1-(Malonylamino)cyclopropanecarboxylic acid

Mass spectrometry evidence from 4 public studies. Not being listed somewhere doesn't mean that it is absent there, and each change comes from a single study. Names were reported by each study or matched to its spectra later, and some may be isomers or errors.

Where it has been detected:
• leaf (Arabidopsis thaliana) [1 study]
• leaf (Arabidopsis thaliana with Pseudomonas syringae) [1 study]
• seed (Glycine max) [1 study]
• stem (Glycine max) [1 study]
• leaf (Populus deltoides) [1 study]
• phloem (Populus deltoides) [1 study]
• fruit (Solanum lycopersicum) [1 study]

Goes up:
• virulent Psm ES4326 vs mock infiltration (48 h), local leaves, in infiltrated local rosette leaves of 4-5-week-old Arabidopsis thaliana Col-0 plants: 2.1x (n=6)